## Metabolite differences between fine roots and mature leaves of Kalanchoe fedtschenkoi

This compares fine root tips with mature leaves of the CAM succulent Kalanchoe fedtschenkoi, both sampled 4 h into the light period of a 12 h light/12 h dark cycle. Metabolites were measured by gas chromatography-mass spectrometry of trimethylsilyl derivatives. In CAM leaves, malic acid made from CO2 at night is broken down during the day, so leaf organic acid levels depend on the time of day.

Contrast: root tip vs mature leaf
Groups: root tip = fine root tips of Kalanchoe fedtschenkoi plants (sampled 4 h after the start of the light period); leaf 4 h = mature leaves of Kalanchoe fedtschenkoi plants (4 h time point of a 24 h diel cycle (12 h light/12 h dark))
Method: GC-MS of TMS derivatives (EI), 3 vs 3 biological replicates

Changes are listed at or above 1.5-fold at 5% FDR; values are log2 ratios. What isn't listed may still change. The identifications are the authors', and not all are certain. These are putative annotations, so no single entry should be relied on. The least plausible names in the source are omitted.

Of 33 compounds tested, 15 were higher and 12 lower in “root tip” than in “leaf 4 h”.

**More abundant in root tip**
Gallocatechin — +9.0, 3/3 agree
Sucrose — +6.1, 3/3 agree
beta-Sitosterol — +5.6, 3/3 agree
Glucose — +5.5, 3/3 agree
Fructose — +5.3, 3/3 agree
Galactose — +4.3, 3/3 agree
myo-Inositol — +4.0, 3/3 agree
Myo-inositol phosphate — +2.8, 3/3 agree
Linoleic acid — +2.4, 3/3 agree
Phosphate — +2.4, 3/3 agree
Gallic acid — +1.5, 3/3 agree
Pyroglutamic acid — +1.3, 3/3 agree
Glucose 1-phosphate — +1.1, 3/3 agree
Palmitic acid — +0.7, 3/3 agree
GABA — +0.6, 3/3 agree

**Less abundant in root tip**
Phytol — -6.5, 3/3 agree
Glyceric acid — -3.6, 3/3 agree
Isocitric lactone — -2.9, 3/3 agree
Ribitol — -2.6, 3/3 agree
Maleic acid — -2.3, 3/3 agree
Fumaric acid — -2.3, 3/3 agree
Malic acid — -2.3, 3/3 agree
Citric acid — -1.7, 3/3 agree
2-Oxoglutaric acid — -1.6, 3/3 agree
cis-Aconitic acid — -1.3, 3/3 agree
alpha-Linolenic acid — -1.1, 3/3 agree
Glycerol 3-phosphate — -1.1, 3/3 agree

Phytol, from chlorophyll, is about 89-fold lower in roots, and glyceric acid, a photorespiration intermediate, is about 12-fold lower, as expected for non-photosynthetic tissue. Malic, citric, fumaric and related acids are several-fold lower in roots, while sucrose, glucose, fructose and gallocatechin are much higher. The leaf comparison reflects a single time of day, and leaf organic acids swing widely over the CAM cycle.